UDP-N-acetylmuramoyl-L-alanine

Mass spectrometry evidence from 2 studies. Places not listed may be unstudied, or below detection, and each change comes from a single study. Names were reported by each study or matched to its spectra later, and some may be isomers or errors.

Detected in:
• cultured cells (Escherichia coli) | 1 study
• cultured cells (Staphylococcus aureus) | 1 study

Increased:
• stationary phase (1 d) vs exponential phase, on glucose — Escherichia coli K-12 cells grown in shake flasks — 4.3× (n=3)
• stationary phase (3 d) vs exponential phase, on glucose — Escherichia coli K-12 cells grown in shake flasks — 3.9× (n=3)